## Metabolites in fresh Changsha stinky tofu brine (day 0), positive-ion LC-MS

This sample is freshly prepared brine for Changsha stinky tofu. It was made from winter bamboo shoots, salted sun-dried Chinese cabbage, shiitake mushrooms, jellied bean curd and fermented soybeans. Its small molecules were profiled by untargeted reversed-phase liquid chromatography–mass spectrometry in positive ion mode.

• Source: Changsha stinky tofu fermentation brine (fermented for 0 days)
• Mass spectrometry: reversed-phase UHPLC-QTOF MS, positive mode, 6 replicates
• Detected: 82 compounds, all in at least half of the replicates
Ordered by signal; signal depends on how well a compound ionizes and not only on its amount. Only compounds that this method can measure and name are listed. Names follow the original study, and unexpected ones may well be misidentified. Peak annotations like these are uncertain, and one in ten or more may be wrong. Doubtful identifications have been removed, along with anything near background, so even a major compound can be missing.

• Isoleucine
• Phenylalanine
• Daidzein
• Daidzin
• Soyasaponin I
• gamma-Glu-Leu
• Genistein
• LPC 18:2
• Choline
• Tyrosine
• Tryptophan
• Pyroglutamic acid
• Valine
• Arginine
• Adenosine
• 5-Hydroxymethylfurfural
• LPC 16:0
• LPE 18:2
• Proline
• PC 18:2_18:2
• 3'-AMP
• 2-Pyrrolidinone
• Hypoxanthine
• LPC 18:1
• Trigonelline
• LPE 16:0
• 2-Piperidone
• Phe-Met
• Guanosine
• Nicotinic acid
• Glutamic acid
• Val-Pro
• Cyclo(Leu-Pro)
• Leu-Met
• Pipecolic acid
• Dehydrosoyasaponin I
• Ile-Val
• LPE 18:1
• Tyramine
• PC 16:0_18:2
• Methionine
• GABA
• Lysine
• Spermidine
• Pantothenic acid
• Ala-Ile
• Ile-Thr
• Ser-Ile
• Val-Ala
• Deoxycytidine
• Thymine
• Val-Met
• Val-Tyr
• gamma-Glu-Ile
• Thr-Leu
• MG 16:0
• Ile-Leu
• Val-Val
• Lys-Leu
• Phenethylamine
• Alanine
• Tyr-Leu
• Phe-Ile
• Phe-Ala
• Val-Phe
• Tyr-Phe
• Inosine
• MG 18:2
• N-Acetylglutamic acid
• Riboflavin
• Tetramethylpyrazine
• MG 18:1
• Trp-Val
• N-Acetylputrescine
• Ile-Ala
• Phenylacetic acid
• Trp-Ile
• Indolelactic acid
• Indole-3-carboxaldehyde
• Indole-3-acetic acid
• Indole-3-propionic acid
• Indole-3-carboxylic acid

Free amino acids, chiefly isoleucine and phenylalanine, top the list, followed by soybean isoflavones (daidzein, daidzin, genistein) and soyasaponin I. Many dipeptides and γ-glutamyl peptides are present, pointing to protein breakdown products from the fermented soy ingredients. Several indole acids, including indole-3-acetic and indole-3-propionic acid, were not detected at this stage.